== 1-Caffeoyl-beta-D-glucose ==

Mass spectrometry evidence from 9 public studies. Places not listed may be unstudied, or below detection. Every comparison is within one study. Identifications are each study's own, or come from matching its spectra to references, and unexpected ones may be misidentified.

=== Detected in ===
leaf (Camellia sinensis): 2 studies
shoot apical meristem (Carica papaya): 1 study
pistil (Clematis): 1 study
leaf (Kandelia obovata): 1 study
shoot (Secale cereale): 1 study
leaf (Solanum lycopersicum): 1 study
root tip (Solanum lycopersicum): 1 study
fruit (Solanum lycopersicum): 1 study
leaf (Solanum tuberosum): 1 study